== Metabolites of the cambium compared with the phloem in the stems of mature aspen (Populus tremula) ==

Stem blocks from mature field-grown aspen trees of a single clone were cut into thin tangential cryosections running inward from the bark, and each section was assigned to a tissue by its anatomy. Sections assigned to the phloem are compared here with sections from the cambium, the thin layer of dividing cells that produces phloem outward and wood inward. Metabolites were profiled by gas chromatography-mass spectrometry after silylation.

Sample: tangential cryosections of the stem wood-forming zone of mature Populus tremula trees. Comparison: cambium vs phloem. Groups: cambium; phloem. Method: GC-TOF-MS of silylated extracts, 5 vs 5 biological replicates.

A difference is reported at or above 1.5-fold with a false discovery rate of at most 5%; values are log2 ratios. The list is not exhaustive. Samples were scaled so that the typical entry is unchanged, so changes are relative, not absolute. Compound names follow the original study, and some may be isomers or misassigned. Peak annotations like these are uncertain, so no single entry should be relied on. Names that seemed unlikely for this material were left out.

Of 84 compounds tested, 2 were higher and 4 lower in “cambium” than in “phloem”.

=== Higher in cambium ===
{"Molecule": "4-Hydroxybenzoic acid", "Log2 fold change": "+0.8", "Same direction in": "5/5"}
{"Molecule": "Nicotinic acid", "Log2 fold change": "+0.8", "Same direction in": "5/5"}

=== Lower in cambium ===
{"Compound": "Salicortin", "Log2 fold change": -3.1, "Same direction in": "5/5"}
{"Compound": "Salicin", "Log2 fold change": -2.2, "Same direction in": "5/5"}
{"Compound": "Salicyloylsalicin", "Log2 fold change": -1.7, "Same direction in": "5/5"}
{"Compound": "Glutamic acid", "Log2 fold change": -0.8, "Same direction in": "5/5"}

The salicinoid phenolic glycosides salicortin, salicin and salicyloylsalicin are all markedly lower in the cambium than in the phloem. These compounds are characteristic defence metabolites of willows and poplars and accumulate in bark. All trees belong to one clone, so they are not genetically independent.